PE 36:0

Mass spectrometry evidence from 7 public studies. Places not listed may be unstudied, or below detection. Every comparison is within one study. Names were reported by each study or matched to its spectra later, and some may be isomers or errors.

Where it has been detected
* heart left ventricle (Homo sapiens) — 1 study
* breast milk (Homo sapiens) — 1 study
* heart (Mus musculus) — 1 study
* brown adipose tissue (Mus musculus) — 1 study
* cerebral cortex (Mus musculus) — 1 study
* alveolar macrophages (Mus musculus) — 1 study
* cultured cells (Mycolicibacterium smegmatis) — 1 study